# Brain metabolites in the stroked versus the opposite hemisphere of aged mice four weeks after distal middle cerebral artery occlusion

Aged male mice had a permanent occlusion of a distal branch of the middle cerebral artery, which causes a cortical infarct. Four weeks later, tissue around the lesion (cortex, hippocampus and thalamus, without the infarct core) was compared with the corresponding region of the other hemisphere in the same mice. Itaconate is an immunomodulatory metabolite made by activated macrophages and microglia through the enzyme IRG1.

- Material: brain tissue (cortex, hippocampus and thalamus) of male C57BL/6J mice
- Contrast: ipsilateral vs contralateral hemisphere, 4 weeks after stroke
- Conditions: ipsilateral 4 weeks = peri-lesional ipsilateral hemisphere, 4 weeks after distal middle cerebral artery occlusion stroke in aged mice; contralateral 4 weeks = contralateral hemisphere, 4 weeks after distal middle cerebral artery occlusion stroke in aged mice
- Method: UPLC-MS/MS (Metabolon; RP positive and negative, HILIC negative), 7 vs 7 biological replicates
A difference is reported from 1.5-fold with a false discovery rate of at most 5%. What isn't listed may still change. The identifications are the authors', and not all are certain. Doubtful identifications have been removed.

Of 641 compounds compared, 20 were higher and 2 lower in “ipsilateral 4 weeks” than in “contralateral 4 weeks”.

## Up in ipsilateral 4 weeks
- Itaconic acid [5.9-fold, 7/7 agree, q=2e-05]
- Glucose [2.3-fold, 7/7 agree, q=0.05]
- 2-Hydroxyeicosanoic acid (tentative) [2.2-fold, 7/7 agree, q=0.01]
- Mead acid [2.1-fold, 7/7 agree, q=0.009]
- EPA [2-fold, 6/7 agree, q=0.04]
- S-Lactoylglutathione [1.8-fold, 6/6 agree, q=0.01]
- FA 22:5 [1.8-fold, 6/7 agree, q=0.02]
- MG 16:1 (tentative) [1.7-fold, 7/7 agree, q=0.04]
- FA 17:1 [1.7-fold, 7/7 agree, q=0.005]
- 2-Hydroxystearic acid [1.7-fold, 7/7 agree, q=0.007]
- 2-Hydroxybehenic acid [1.7-fold, 7/7 agree, q=0.001]
- FA 22:3 (tentative) [1.6-fold, 7/7 agree, q=0.02]
- Palmitoleic acid [1.6-fold, 7/7 agree, q=0.02]
- N-Acetylputrescine [1.6-fold, 7/7 agree, q=0.002]
- SM 33:1;O2 (tentative) [1.6-fold, 7/7 agree, q=0.007]
- FA 20:3 [1.6-fold, 7/7 agree, q=0.01]
- epsilon-(gamma-Glutamyl)lysine [1.6-fold, 7/7 agree, q=0.01]
- Cerebronic acid (tentative) [1.6-fold, 7/7 agree, q=0.007]
- Galactosylhydroxylysine [1.5-fold, 7/7 agree, q=0.0002]
- LPC 16:0 (tentative) [1.5-fold, 7/7 agree, q=0.02]

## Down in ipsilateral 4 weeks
- LacCer 18:1;O2/20:0 (tentative) [1.7-fold, 6/6 agree, q=0.006]
- NAD+ [1.7-fold, 7/7 agree, q=0.04]

Itaconate remains the strongest increase at this stage. Many free fatty acids are also higher on the stroked side, including polyunsaturated species such as EPA, mead acid and 22:5, as well as 2-hydroxy long-chain fatty acids such as cerebronic and 2-hydroxystearic acid, which are characteristic building blocks of myelin galactolipids. This pattern fits breakdown of white matter in the degenerating tissue near the lesion, although free fatty acids can also be released during tissue handling.